Metabolites in fasting whole blood of non-frail elderly people (positive-mode HILIC LC-MS)

Elderly hospital patients judged non-frail on the Edmonton Frail Scale gave venous whole blood in the morning after an overnight fast. Metabolites were extracted in cold methanol, filtered free of protein, and measured by untargeted hydrophilic-interaction LC-MS in positive ion mode. Whole blood includes red blood cells, so compounds concentrated in erythrocytes are captured along with plasma constituents.

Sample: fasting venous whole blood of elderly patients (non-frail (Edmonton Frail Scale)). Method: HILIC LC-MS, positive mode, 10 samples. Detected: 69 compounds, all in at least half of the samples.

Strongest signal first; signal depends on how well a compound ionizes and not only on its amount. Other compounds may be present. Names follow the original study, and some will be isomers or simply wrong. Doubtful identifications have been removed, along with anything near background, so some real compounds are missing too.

| Rank | Molecule |
| --- | --- |
| 1 | Carnitine |
| 2 | Ergothioneine |
| 3 | ATP |
| 4 | Betaine |
| 5 | CAR 2:0 |
| 6 | Proline |
| 7 | Stachydrine |
| 8 | Phenylalanine |
| 9 | Arginine |
| 10 | Tryptophan |
| 11 | Citrulline |
| 12 | Nicotinamide |
| 13 | ADP |
| 14 | Threonine |
| 15 | CAR 3:0 |
| 16 | Tyrosine |
| 17 | Deoxycarnitine |
| 18 | Glycerophosphocholine |
| 19 | Glutamic acid |
| 20 | Phosphocholine |
| 21 | Histidine |
| 22 | Methionine |
| 23 | Dimethylxanthine |
| 24 | Trimethyllysine |
| 25 | Dimethylarginine |
| 26 | S-Methylergothioneine |
| 27 | Caffeine |
| 28 | Serine |
| 29 | N-Acetylglucosamine |
| 30 | 3-Methylhistidine |
| 31 | Hypaphorine |
| 32 | Methylhistidine |
| 33 | AMP |
| 34 | NAD+ |
| 35 | CAR 4:0 |
| 36 | Hippuric acid |
| 37 | CAR 5:0 |
| 38 | Methyllysine |
| 39 | Asparagine |
| 40 | Kynurenine |
| 41 | Aspartic acid |
| 42 | CAR 10:0 |
| 43 | CAR 8:0 |
| 44 | Ophthalmic acid |
| 45 | Pantothenic acid |
| 46 | Dimethyllysine |
| 47 | CDP-choline |
| 48 | CAR 6:0 |
| 49 | Cytidine |
| 50 | 4-Aminobenzoic acid |
| 51 | Hypoxanthine |
| 52 | NADP+ |
| 53 | Dimethylguanosine |
| 54 | 1-Methyladenosine |
| 55 | Hercynine |
| 56 | Adenine |
| 57 | N-Acetylcarnosine |
| 58 | N6-Acetyllysine |
| 59 | S-Adenosylhomocysteine |
| 60 | CAR 12:0 |
| 61 | N-Acetylarginine |
| 62 | N2-Acetyllysine |
| 63 | N-Acetylglutamic acid |
| 64 | 4-Guanidinobutanoic acid |
| 65 | 1-Methylguanosine |
| 66 | S-Adenosylmethionine |
| 67 | CAR 14:0 |
| 68 | Adenosine |
| 69 | Carnosine |

Carnitine and ergothioneine top the list. Ergothioneine is a diet-derived antioxidant that red blood cells take up through a dedicated transporter. ATP, betaine, acetylcarnitine (CAR 2:0) and common amino acids also rank high, and a short series of acylcarnitines appears further down. Several compounds derive from the diet, including stachydrine, hypaphorine, caffeine and its breakdown product dimethylxanthine, so their levels reflect individual diets.